**Metabolites released by Anisakis pegreffii third-stage larvae at 13 °C (positive-mode LC-MS)**

Third-stage larvae of the zoonotic nematode Anisakis pegreffii were taken from the body cavity of European hake and kept for 24 h at 13 °C in phosphate-buffered saline with penicillin-streptomycin. The larvae were then removed, and the saline holding their excretory-secretory products was extracted and profiled by untargeted reversed-phase LC-MS in positive ion mode. Compounds were annotated by accurate mass alone, so names are putative.

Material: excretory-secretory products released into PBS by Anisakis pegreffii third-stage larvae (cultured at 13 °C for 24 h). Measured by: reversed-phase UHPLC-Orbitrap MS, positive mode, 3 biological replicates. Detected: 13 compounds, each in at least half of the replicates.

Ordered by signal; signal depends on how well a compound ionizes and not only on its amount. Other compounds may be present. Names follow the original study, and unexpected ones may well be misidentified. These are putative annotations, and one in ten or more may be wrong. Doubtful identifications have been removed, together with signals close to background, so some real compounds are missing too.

- Leucine or Isoleucine
- Betaine
- Phenylalanine
- Methionine
- Cystine
- Pipecolic acid
- Nicotinamide
- AICAR
- N-Acetylputrescine
- Glucosamine
- Lysine
- Ornithine
- Kynurenic acid

Free amino acids lead the list, mainly leucine/isoleucine, phenylalanine and methionine, together with the osmolyte betaine, which is common in marine animals. Because the saline had no nutrients of its own, most of what was detected was probably released by the larvae or carried over from them. The three cultures were drawn from one pool of larvae from two fish, so they repeat the culture rather than sample independent hosts.